Fecal metabolites in tuberculosis with type 2 diabetes versus tuberculosis alone (positive-ion LC-MS)

Stool from patients with pulmonary tuberculosis and type 2 diabetes was compared with stool from patients with tuberculosis alone, using untargeted reversed-phase LC-MS/MS in positive ion mode. The comparison asks what diabetes adds to the gut metabolic picture of tuberculosis.

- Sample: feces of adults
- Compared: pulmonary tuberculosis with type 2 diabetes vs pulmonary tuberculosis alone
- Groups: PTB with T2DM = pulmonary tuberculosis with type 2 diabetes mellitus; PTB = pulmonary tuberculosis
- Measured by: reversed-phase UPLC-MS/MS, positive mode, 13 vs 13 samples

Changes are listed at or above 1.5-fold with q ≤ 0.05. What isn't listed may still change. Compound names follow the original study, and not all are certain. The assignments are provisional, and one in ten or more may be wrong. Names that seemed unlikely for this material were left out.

Of 86 compounds tested, none was higher and 1 lower in “PTB with T2DM” than in “PTB”.

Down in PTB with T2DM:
name	fold change	replicates agreeing	q
His-Leu	3.2x	13/13	0.03

The dipeptide His-Leu is lower with diabetes. It is highest in tuberculosis without diabetes, so part of the contrast comes from elevated levels in that group rather than from a fall below healthy levels.